## PC 14:0_18:0

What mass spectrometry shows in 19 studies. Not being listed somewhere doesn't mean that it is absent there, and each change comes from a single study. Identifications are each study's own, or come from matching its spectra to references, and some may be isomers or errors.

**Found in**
blood serum (Mus musculus) [4 studies]
blood plasma (Mus musculus) [2 studies]
skin (Anas platyrhynchos) [1 study]
intestine (Danio rerio) [1 study]
blood plasma (Homo sapiens) [1 study]
kidney (Homo sapiens) [1 study]
A2780/DDP cells (Homo sapiens) [1 study]
SW1990 cells (Homo sapiens) [1 study]
RAW264.7 cells (Mus musculus) [1 study]
BV-2 cells (Mus musculus) [1 study]
skin wound (Mus musculus) [1 study]
cecal content (Mus musculus) [1 study]
intestinal contents (Salmo salar) [1 study]

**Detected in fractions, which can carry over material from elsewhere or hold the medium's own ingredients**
retina, photoreceptor outer segments (Danio rerio) [1 study]
PANC-1 cells, culture medium (Homo sapiens) [1 study]

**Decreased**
cisplatin (10 µM, 24 h) vs control [cisplatin-resistant human A2780/DDP ovarian cancer cells]: 5.1x (n=3)